**Small molecules in the jejunum of sham-operated C57BL/6 mice (negative-mode LC-MS)**

Jejunum tissue was taken from male and female C57BL/6 mice six weeks after a sham abdominal operation. Throughout that time they ate an experimental diet and were fed only during the dark phase. The tissue was rinsed of luminal contents, extracted with cold methanol and profiled by untargeted reverse-phase LC-MS in negative ion mode.

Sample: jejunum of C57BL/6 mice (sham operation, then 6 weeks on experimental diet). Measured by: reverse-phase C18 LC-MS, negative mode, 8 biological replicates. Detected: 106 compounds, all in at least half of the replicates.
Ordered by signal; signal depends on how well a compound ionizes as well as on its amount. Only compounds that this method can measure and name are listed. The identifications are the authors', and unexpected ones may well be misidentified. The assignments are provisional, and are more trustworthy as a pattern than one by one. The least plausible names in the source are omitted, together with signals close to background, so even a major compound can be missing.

1. Taurochenodeoxycholic acid
2. Xanthine
3. Cholic acid
4. Taurine
5. Malic acid
6. Uric acid
7. Arachidonic acid
8. Ascorbic acid
9. Deoxycholic acid
10. Docosahexaenoic acid
11. Citric acid
12. Fructose
13. Aspartic acid
14. Pantothenic acid
15. Xanthosine
16. Glutamine
17. gamma-Glu-Leu
18. N-Acetylglucosamine
19. Guanosine
20. Oleic acid
21. Ribose
22. Gly-Phe
23. Glu-Glu
24. LPI 20:4
25. Methionine
26. Glucuronic acid
27. Glycerol 3-phosphate
28. Gluconic acid
29. Uridine
30. Asparagine
31. Thymidine
32. UMP
33. LPC 18:2
34. Asp-Glu
35. Cystine
36. Acetylglycine
37. Asp-Phe
38. Dehydroascorbic acid
39. N-Acetylglutamic acid
40. Stearic acid
41. Inositol
42. Palmitoleic acid
43. Ala-Val
44. LPC 16:0
45. FA 22:5
46. Gly-Val
47. Daidzein
48. 2'-Deoxyinosine
49. Glucosamine 6-phosphate
50. Leu-Pro
51. LPC 20:4
52. Acetoacetic acid
53. Ketoleucine
54. Ethylmalonic acid
55. LPE 22:6
56. CMP
57. LPE 18:0
58. Ala-Leu
59. Serine
60. AMP
61. Adrenic acid
62. FA 20:2
63. GABA
64. N-Acetylaspartic acid
65. Biotin
66. Citrulline
67. gamma-Glu-Cys
68. dTMP
69. Orotic acid
70. LPC 16:1
71. 2-Hydroxy-3-methylbutyric acid
72. Adenosine
73. CMP-N-acetylneuraminic acid
74. Hexanoylglycine
75. FMN
76. Glyceric acid
77. Glutathione
78. Sedoheptulose 7-phosphate
79. dCMP
80. 2-Oxoglutaric acid
81. 12,13-DiHOME
82. LPC 18:1
83. Glutathione disulfide
84. LPE 16:0
85. 9,10-DiHOME
86. FA 20:1
87. dAMP
88. Myristic acid
89. LPE 18:1
90. 4-Pyridoxic acid
91. Riboflavin
92. UDP-N-acetylglucosamine
93. Ergothioneine
94. LPE 18:2
95. LPC 20:3
96. Hippuric acid
97. 5-Methyltetrahydrofolic acid
98. Deoxyuridine
99. CDP-choline
100. Phenylacetylglycine
101. LPC 22:5
102. LPE 16:1
103. Carbamoylaspartic acid
104. Dephospho-CoA
105. Lauric acid
106. S-Adenosylhomocysteine

The conjugated bile acid taurochenodeoxycholic acid leads the list, with cholic acid and taurine also high and deoxycholic acid further down. This fits a gut segment that bile flows through, and some of the signal may come from bile left on the mucosa. Daidzein, a soy isoflavone, most likely comes from the diet.